# CAR 5:0;OH

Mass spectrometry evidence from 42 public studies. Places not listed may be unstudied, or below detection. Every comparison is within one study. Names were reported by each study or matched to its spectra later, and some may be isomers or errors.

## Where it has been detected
- blood serum (Homo sapiens) — 6 studies
- blood plasma (Homo sapiens) — 6 studies
- blood plasma (Mus musculus) — 3 studies
- urine (Homo sapiens) — 2 studies
- synovial fluid (Homo sapiens) — 2 studies
- blood serum (Mus musculus) — 2 studies
- heart left ventricle (Mus musculus) — 2 studies
- liver (Bos grunniens) — 1 study
- cecal contents (Gallus gallus) — 1 study
- subcutaneous adipose tissue (Gallus gallus domesticus) — 1 study
- myometrium (Homo sapiens) — 1 study
- colon (Homo sapiens) — 1 study
- seminal plasma (Homo sapiens) — 1 study
- 786-O xenograft tumor (Homo sapiens with Mus musculus) — 1 study
- gastric cancer cell lines (Homo sapiens) — 1 study
- H1975 cells (Homo sapiens) — 1 study
- dried blood spot (Homo sapiens) — 1 study
- pancreatic islets (Homo sapiens) — 1 study
- skeletal muscle (Homo sapiens) — 1 study
- PANC-1 cells (Homo sapiens) — 1 study
- hepatocellular carcinoma (Mus musculus) — 1 study
- brain (Mus musculus) — 1 study
- stomach (Mus musculus) — 1 study
- blood serum (Rattus norvegicus) — 1 study
- kidney (Rattus norvegicus) — 1 study
- blood plasma (Rattus norvegicus) — 1 study
- liver (Sus scrofa) — 1 study
- blood serum (Sus scrofa) — 1 study
- semen (Tursiops truncatus) — 1 study
- seminal plasma (Tursiops truncatus) — 1 study

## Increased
- spontaneously hypertensive rats vs Wistar-Kyoto rats [blood plasma of 40-week-old rats]: 1.8x (n=6)

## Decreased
- myocardial ischemia-reperfusion (infarct border zone) vs sham [left ventricular myocardium of male C57BL/6J mice]: 1.7x (n=8)